# Metabolites in fresh Changsha stinky tofu brine (day 0), negative-ion LC-MS

Changsha stinky tofu gets its smell from a brine made by fermenting winter bamboo shoots, salted sun-dried Chinese cabbage, shiitake mushrooms, jellied bean curd and fermented soybeans. This sample is the freshly prepared brine, before fermentation time has elapsed. Its small molecules were surveyed by untargeted reversed-phase liquid chromatography–mass spectrometry in negative ion mode.

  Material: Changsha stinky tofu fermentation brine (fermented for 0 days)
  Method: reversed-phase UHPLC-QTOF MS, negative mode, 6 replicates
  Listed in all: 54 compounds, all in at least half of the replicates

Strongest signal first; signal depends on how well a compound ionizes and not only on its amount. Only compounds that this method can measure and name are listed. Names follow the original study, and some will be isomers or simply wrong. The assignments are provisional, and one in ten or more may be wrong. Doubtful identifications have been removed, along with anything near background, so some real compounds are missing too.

rank	molecule	detected_in
1	13-HODE	6/6
2	Citric acid	6/6
3	9,12,13-TriHOME	6/6
4	Soyasaponin I	6/6
5	Daidzein	6/6
6	Daidzin	6/6
7	9,10-DiHOME	6/6
8	9-OxoODE	6/6
9	10-Hydroxystearic acid	6/6
10	LPC 18:2	6/6
11	cis-Aconitic acid	6/6
12	Trehalose	6/6
13	Pyroglutamic acid	6/6
14	LPE 18:2	6/6
15	Phenylalanine	6/6
16	FA 18:2	6/6
17	Tryptophan	6/6
18	Phenyllactic acid	6/6
19	Glycitein	6/6
20	LPE 16:0	6/6
21	LPC 16:0	6/6
22	9,10,13-Trihydroxystearic acid	6/6
23	Succinic acid	6/6
24	4-Hydroxycinnamic acid	6/6
25	LPC 18:1	6/6
26	LPE 18:3	6/6
27	LPC 18:3	6/6
28	Tyrosine	6/6
29	4-Hydroxybenzoic acid	6/6
30	Oleic acid	6/6
31	2-Isopropylmalic acid	6/6
32	LPE 18:1	6/6
33	GMP	6/6
34	Palmitic acid	6/6
35	Pantothenic acid	6/6
36	Vanillic acid	6/6
37	Xanthosine	6/6
38	Glutaric acid	6/6
39	Guanosine	6/6
40	N-Acetylglutamic acid	6/6
41	Malonic acid	6/6
42	Inosine	6/6
43	Indole-3-acetic acid	6/6
44	Uridine	6/6
45	Xanthine	6/6
46	Indolelactic acid	6/6
47	Val-Leu	6/6
48	Leu-Ile	6/6
49	Indole-3-carboxaldehyde	6/6
50	3-Hydroxybutyric acid	6/6
51	Benzoic acid	6/6
52	Indole-3-carboxylic acid	6/6
53	Myristic acid	6/6
54	Caproic acid	5/6

Oxidised linoleic acid products such as 13-HODE and 9,12,13-TriHOME lead the list together with citric acid. Soybean compounds are prominent: soyasaponin I, the isoflavone glucoside daidzin, and the isoflavones daidzein and glycitein. The brine is a mixture of several plant ingredients and their microbes, and names from an untargeted survey are tentative.